Metabolites in midgut contents of slow-growing female large yellow croaker (negative-ion HILIC)

Fish from a sea-cage population of large yellow croaker (Larimichthys crocea) were weighed, and the lightest females were designated slow-growing. Midgut contents were removed aseptically and pooled three fish per sample, then extracted in cold methanol, acetonitrile and water for negative-mode HILIC LC-MS. The material reflects what the fish ate along with bile, shed host cells and microbial metabolism.

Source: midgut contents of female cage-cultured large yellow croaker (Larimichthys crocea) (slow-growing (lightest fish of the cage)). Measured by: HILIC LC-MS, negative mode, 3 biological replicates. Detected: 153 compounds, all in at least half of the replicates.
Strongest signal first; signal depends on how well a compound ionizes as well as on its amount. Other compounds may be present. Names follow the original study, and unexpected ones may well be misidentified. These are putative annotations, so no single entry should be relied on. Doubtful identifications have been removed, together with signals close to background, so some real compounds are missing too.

Docosahexaenoic acid
Taurocholic acid
Linoleic acid
Palmitic acid
Leucine
Phenylalanine
Arachidonic acid
Taurine
Xanthine
Deoxyinosine
FA 22:5
Glutamic acid
Uridine
Inosine
Stearic acid
Tyrosine
Palmitoleic acid
Glutamine
LPE 18:0
Lysine
Uracil
Glycerophosphoethanolamine
Valine
Proline
Adenine
Citrulline
Deoxyguanosine
Aspartic acid
Taurochenodeoxycholic acid
FA 18:3
gamma-Glu-Cys
myo-Inositol
FA 20:1
Pantothenic acid
Cytidine
Methionine sulfoxide
LPE 16:0
Lactic acid
Tryptophan
Xanthosine
LPE 18:2
LPE 18:1
Serine
Pseudouridine
PE 18:0_18:2
Glycine
Uric acid
Pentadecanoic acid
PE P-16:0/22:6
FA 24:1
Fructose
Malic acid
Thymidine
Deoxycytidine
Asparagine
LPI 18:0
Ketoleucine
Ornithine
Leu-Val
Gly-Leu
Orotic acid
N-Acetylneuraminic acid
4-Hydroxyphenylpyruvic acid
Thr-Gly
3-Methyl-2-oxobutanoic acid
2-Hydroxyglutaric acid
Phe-Phe
N-Acetylaspartic acid
Cystine
Ile-Phe
Gly-Pro
SM 32:1;O2
PG 16:0_18:1
Thr-Thr
PE 16:0_18:2
Glucose
Glycerophosphoric acid
Dihydroorotic acid
gamma-Glu-Glu
Urocanic acid
Gly-Val
Gly-Gly
PE 36:5
dTMP
dCMP
Glutaric acid
gamma-Glu-Phe
Ser-Lys
Ser-His
Ile-Tyr
SM 34:1;O2
Phenylpyruvic acid
Lauric acid
Gly-Phe
Leu-Lys
Thr-Leu
Riboflavin
LPA 18:0
Lys-His
Pro-Asn
GMP
Lys-Ile
Val-Asp
Gly-Ala
N-Acetylglutamic acid
Lys-Lys
Fumaric acid
Citric acid
Pro-His
PE P-16:0/20:4
Val-His
S-Adenosylhomocysteine
Lys-Asp
Phe-Gln
Tyr-Glu
Glutathione disulfide
2-Oxoglutaric acid
Thr-His
Thr-Ala
PI 36:4
PI 38:6
Ser-Ala
Trp-Glu
2-Aminobutyric acid
Lys-Phe
dGMP
Ribose 5-phosphate
Ser-Phe
Phe-Thr
5'-Methylthioadenosine
Ribose 1-phosphate
Lys-Pro
PI 36:2
Val-Pro
Kynurenic acid
Glucuronic acid
Tyr-Gly
Phenyllactic acid
dUMP
Glu-Ala
LPA 16:0
Ser-Arg
Tyr-Lys
PI 36:5
Cystathionine
Histamine
Sedoheptulose 7-phosphate
SM 40:2;O2
ADP
Trp-Gly
Tyr-Thr
Ribose
UDP-N-acetylglucosamine

Docosahexaenoic acid and taurocholic acid dominate, followed by linoleic and palmitic acids, which matches a lipid-rich marine diet digested in the presence of taurine-conjugated bile. Essential amino acids such as leucine and phenylalanine, plus nucleobases and nucleosides (xanthine, deoxyinosine, uridine), make up much of the rest of the upper list.